Metabolites in rhizosphere soil of Ralstonia-inoculated tomato (Solanum lycopersicum) at 25 °C, positive ion mode

Tomato plants grown at 25 °C were inoculated with Ralstonia solanacearum, the root- and xylem-invading bacterium that causes bacterial wilt. Soil within about 2 mm of the roots was collected and profiled by untargeted LC-MS in positive ion mode. The material mixes root exudates, root debris and microbial products.

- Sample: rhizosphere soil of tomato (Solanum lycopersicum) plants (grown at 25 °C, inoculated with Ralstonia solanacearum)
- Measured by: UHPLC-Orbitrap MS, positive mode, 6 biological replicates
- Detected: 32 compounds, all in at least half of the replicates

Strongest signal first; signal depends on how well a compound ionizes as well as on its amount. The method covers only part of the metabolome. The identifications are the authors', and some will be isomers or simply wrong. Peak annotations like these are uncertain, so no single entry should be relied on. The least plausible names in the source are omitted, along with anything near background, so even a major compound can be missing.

{"rank": 1, "molecule": "Trehalose"}
{"rank": 2, "molecule": "Stigmasterol"}
{"rank": 3, "molecule": "Choline"}
{"rank": 4, "molecule": "SPB 18:0;O2"}
{"rank": 5, "molecule": "Betaine"}
{"rank": 6, "molecule": "Adenosine"}
{"rank": 7, "molecule": "SPB 18:0;O3"}
{"rank": 8, "molecule": "Tomatidine"}
{"rank": 9, "molecule": "Tomatine"}
{"rank": 10, "molecule": "PC 36:3"}
{"rank": 11, "molecule": "PC 34:2"}
{"rank": 12, "molecule": "PC 18:1_18:1"}
{"rank": 13, "molecule": "Proline"}
{"rank": 14, "molecule": "LPE 16:0"}
{"rank": 15, "molecule": "Guanine"}
{"rank": 16, "molecule": "Ribose"}
{"rank": 17, "molecule": "Fructose"}
{"rank": 18, "molecule": "Nicotinic acid"}
{"rank": 19, "molecule": "Cytosine"}
{"rank": 20, "molecule": "PE 34:2"}
{"rank": 21, "molecule": "Phenylalanine"}
{"rank": 22, "molecule": "Deoxyadenosine"}
{"rank": 23, "molecule": "Guanosine"}
{"rank": 24, "molecule": "N-Feruloyltyramine"}
{"rank": 25, "molecule": "Caffeoylquinic acid"}
{"rank": 26, "molecule": "Pantothenic acid"}
{"rank": 27, "molecule": "5'-Methylthioadenosine"}
{"rank": 28, "molecule": "Leu-Phe"}
{"rank": 29, "molecule": "Palmitoylethanolamide"}
{"rank": 30, "molecule": "Pro-Ile"}
{"rank": 31, "molecule": "Riboflavin"}
{"rank": 32, "molecule": "Phe-Pro"}

Trehalose tops the list, followed by stigmasterol, choline, sphingoid bases and betaine. Tomatine and tomatidine, the main tomato steroidal glycoalkaloid and its aglycone, are among the more prominent compounds and point to root-derived material.